Lipid composition of human OVCAR-8 ovarian carcinoma cells (non-targeting sgRNA control), C8 positive-mode LC-MS

OVCAR-8 is a human high-grade serous ovarian carcinoma cell line. These cells carry a non-targeting CRISPR guide RNA and were the control in a study of how the Golgi scaffold protein MMD affects the way arachidonic acid is built into membrane phospholipids, a process that makes cells prone to ferroptosis. Lipids were extracted from whole cells and measured by reverse-phase LC-MS in positive ion mode. Species are named by lipid class plus total carbons and double bonds across their acyl chains.

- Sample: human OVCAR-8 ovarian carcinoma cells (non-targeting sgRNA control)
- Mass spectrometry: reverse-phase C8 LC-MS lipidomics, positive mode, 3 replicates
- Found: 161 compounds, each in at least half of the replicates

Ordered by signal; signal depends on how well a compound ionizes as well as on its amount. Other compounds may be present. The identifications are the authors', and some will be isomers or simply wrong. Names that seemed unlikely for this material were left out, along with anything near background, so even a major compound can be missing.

1. PC 34:1
2. PC 36:3
3. PC 36:2
4. PC 36:1
5. PC 34:2
6. PC 36:4
7. SM 18:1;O2/16:0
8. PC 32:0
9. PC 32:1
10. PC 38:4
11. PC 34:0
12. PE 36:2
13. PC 38:6
14. PE 38:4
15. PE 36:1
16. SM 18:1;O2/24:1
17. PC 30:0
18. PC 38:3
19. PC 38:2
20. PI 38:4
21. TG 52:2
22. PE 38:5
23. SM 18:1;O2/18:0
24. TG 54:3
25. CE 22:6
26. PC 40:6
27. PC 34:3
28. TG 54:2
29. TG 56:5
30. TG 56:7
31. TG 54:4
32. SM 18:1;O2/22:0
33. TG 56:6
34. TG 52:1
35. PE 40:6
36. TG 50:1
37. TG 58:8
38. PC 32:2
39. DG 34:1
40. CE 20:4
41. TG 52:3
42. CE 18:1
43. SM 18:1;O2/24:0
44. TG 54:5
45. TG 58:6
46. TG 50:2
47. TG 58:7
48. PE 36:3
49. TG 56:4
50. SM 18:1;O2/16:1
51. CE 22:5
52. TG 54:6
53. SM 18:1;O2/14:0
54. DG 36:2
55. CE 22:4
56. TG 52:4
57. PE 34:2
58. TG 56:3
59. SM 18:1;O2/20:0
60. DG 36:1
61. SM 18:1;O2/22:1
62. TG 48:1
63. PC 30:1
64. LPC 18:0
65. TG 54:1
66. PC 34:4
67. SM 18:1;O2/18:1
68. CE 18:2
69. PE 38:6
70. DG 34:0
71. PE 36:4
72. CE 20:3
73. TG 58:9
74. Cer 18:1;O2/16:0
75. TG 56:8
76. LPC 22:5
77. DG 32:0
78. Cer 18:1;O2/24:0
79. LPC 16:0
80. TG 53:2
81. TG 50:3
82. TG 50:0
83. TG 56:2
84. TG 54:7
85. PC 36:0
86. MG 18:0
87. TG 48:2
88. TG 52:5
89. CE 16:1
90. TG 48:0
91. TG 51:2
92. PC 36:4;O
93. DG 34:2
94. CE 16:0
95. CE 20:5
96. DG 36:3
97. TG 53:3
98. TG 52:0
99. LPC 18:1
100. TG 58:10
101. TG 51:1
102. DG 36:0
103. DG 38:4
104. TG 46:1
105. Cholesterol
106. Cer 18:1;O2/22:0
107. TG 50:4
108. TG 52:6
109. TG 55:3
110. PE 32:1
111. TG 46:0
112. TG 49:1
113. DG 38:5
114. TG 60:12
115. CE 18:0
116. DG 30:0
117. LPC 22:4
118. TG 55:2
119. TG 51:3
120. TG 56:9
121. TG 49:2
122. Cer 18:1;O2/24:1
123. Sphingosine
124. DG 32:1
125. DG 36:4
126. CE 18:3
127. Coenzyme Q10
128. TG 56:1
129. Palmitoylethanolamide
130. TG 44:0
131. TG 47:0
132. PC 34:2;O
133. TG 48:3
134. TG 47:1
135. TG 54:8
136. TG 46:2
137. TG 49:0
138. TG 50:5
139. DG 34:3
140. CE 14:0
141. LPC 22:6
142. TG 45:0
143. TG 51:0
144. TG 44:1
145. TG 52:7
146. LPC 20:1
147. TG 42:0
148. LPC 18:2
149. TG 50:6
150. LPC 16:1
151. LPC 20:3
152. DG 32:2
153. LPC 20:4
154. TG 47:2
155. TG 48:4
156. TG 45:1
157. LPE 18:0
158. LPC 20:0
159. TG 43:0
160. LPC 14:0
161. TG 56:10

Phosphatidylcholines dominate the top of the list, led by PC 34:1, and sphingomyelin with a 16:0 acyl chain is the leading sphingolipid. Below them come phosphatidylethanolamines, PI 38:4, and many triglyceride and cholesteryl ester species. Positive-ion detection favours choline-containing lipids, so signal rank is not a direct guide to relative amounts across classes.